**3-Cyanoalanine**

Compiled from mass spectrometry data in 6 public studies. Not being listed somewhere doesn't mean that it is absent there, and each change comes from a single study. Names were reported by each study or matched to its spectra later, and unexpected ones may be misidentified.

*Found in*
• root (Arabidopsis thaliana)  1 study
• aerial parts (Arabidopsis thaliana)  1 study
• leaf (Hordeum vulgare)  1 study
• shoot (Lotus burttii)  1 study
• shoot (Lotus filicaulis)  1 study
• shoot (Lotus japonicus)  1 study
• shoot (Lotus tenuis)  1 study
• root (Panicum virgatum with Laccaria bicolor)  1 study
• ovary (Solanum lycopersicum)  1 study

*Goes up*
• NaCl up to 150 mM vs no added salt — shoots of Lotus burttii B303 plants — 2.1-fold (n=6)
• gradual NaCl up to 150 mM vs no added salt — shoots of Lotus filicaulis plants — 5-fold (n=6)
• gradual NaCl up to 150 mM vs no added salt — shoots of Lotus japonicus MG-20 plants — 4.3-fold (n=6)

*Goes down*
• pollinated vs unpollinated, 2 days after anthesis, wild type — ovaries of Solanum lycopersicum cv. Micro-Tom plants — 2.2-fold (n=6)
• procera mutant vs wild type, unpollinated, 2 days after anthesis — ovaries of Solanum lycopersicum cv. Micro-Tom plants — 2.9-fold (n=6)